**Adenosine 2',3'-cyclic phosphate**

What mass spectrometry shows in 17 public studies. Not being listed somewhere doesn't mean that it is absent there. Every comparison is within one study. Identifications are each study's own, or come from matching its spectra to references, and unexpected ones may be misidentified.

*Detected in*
* taproot (Beta vulgaris); 1 study
* feces (Bos taurus); 1 study
* cultured cells (Escherichia coli); 1 study
* feces (Gallus gallus); 1 study
* feces (Homo sapiens); 1 study
* skin (Homo sapiens); 1 study
* U-87 MG cells (Homo sapiens); 1 study
* U-373MG cells (Homo sapiens); 1 study
* ISE6 cells (Ixodes scapularis); 1 study
* ISE6 cells (Ixodes scapularis with Borrelia burgdorferi); 1 study
* ISE6 cells (Ixodes scapularis with Rickettsia buchneri); 1 study
* seed (Medicago truncatula); 1 study
* feces (Mus musculus); 1 study
* cecal contents (Mus musculus); 1 study
* leaf (Nicotiana tabacum); 1 study
* rumen fluid (Ovis aries); 1 study
* cecal content (Rattus norvegicus); 1 study
* cultured cells (Saccharomyces cerevisiae); 1 study
* cultured cells (Streptococcus pneumoniae); 1 study

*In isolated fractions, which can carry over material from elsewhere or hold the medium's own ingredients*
* cell suspension culture, soluble fraction (Arabidopsis thaliana); 1 study

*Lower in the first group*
* spxB mutant vs wild type [Streptococcus pneumoniae D39 cells grown in chemically defined medium]: 2.6x (n=6)
* spxB lctO double mutant vs wild type [Streptococcus pneumoniae D39 cells grown in chemically defined medium]: 2.6x (n=6)
* chronic venous ulcer edge vs unwounded skin [skin biopsies from the lower leg of older human adults]: 2.3x (n=9)